Metabolite changes between 10 and 14 days after flowering in grains of indica rice cultivar 9311

Developing grains of the field-grown indica rice cultivar 9311 were compared at 14 and 10 days after flowering, during active starch and storage-protein accumulation in the endosperm. Freeze-dried grain was extracted with aqueous methanol and analysed by reverse-phase LC-MS in positive mode.

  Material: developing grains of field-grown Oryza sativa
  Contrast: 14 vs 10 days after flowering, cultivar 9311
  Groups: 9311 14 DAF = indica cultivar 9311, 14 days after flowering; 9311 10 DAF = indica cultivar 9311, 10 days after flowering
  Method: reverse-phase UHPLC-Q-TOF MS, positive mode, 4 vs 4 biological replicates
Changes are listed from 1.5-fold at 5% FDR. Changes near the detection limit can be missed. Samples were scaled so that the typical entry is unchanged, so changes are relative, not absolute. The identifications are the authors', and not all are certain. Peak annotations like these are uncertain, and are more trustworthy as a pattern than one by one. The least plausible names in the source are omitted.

Of 53 compounds tested, 4 were higher and 19 lower in “9311 14 DAF” than in “9311 10 DAF”.

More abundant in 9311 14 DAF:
Compound,Fold change,q
Glycerophosphocholine,1.8×,2e-05
LPC 14:0,1.7×,2e-05
Isoorientin 7-O-glucoside,1.6×,0.007
LPC 18:1,1.6×,2e-05

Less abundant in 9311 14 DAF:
Molecule,Fold change,q
Pheophorbide A,8.1×,2e-05
Cucurbic acid,4.5×,2e-05
Serine,3.7×,3e-05
Glu-Leu,3.5×,0.001
Cystine,2.6×,3e-05
Proline,2.4×,2e-05
Argininosuccinic acid,2.3×,5e-05
1-Aminocyclopropanecarboxylic acid,2.3×,2e-05
Methionine,2.1×,5e-05
Nicotinic acid,2×,4e-05
Valine,1.9×,7e-05
GABA,1.7×,0.0001
Pipecolic acid,1.7×,0.002
Leucine,1.7×,0.0001
Nicotinamide,1.7×,0.0001
Momilactone A,1.7×,0.0007
Isoleucine,1.7×,0.0003
Lysine,1.6×,0.003
Trigonelline,1.5×,0.002

Pheophorbide A, a chlorophyll breakdown product, drops about eightfold. A broad set of free amino acids, including serine, proline, methionine, valine, leucine and isoleucine, also falls. Glycerophosphocholine and lysophosphatidylcholines 14:0 and 18:1 rise modestly.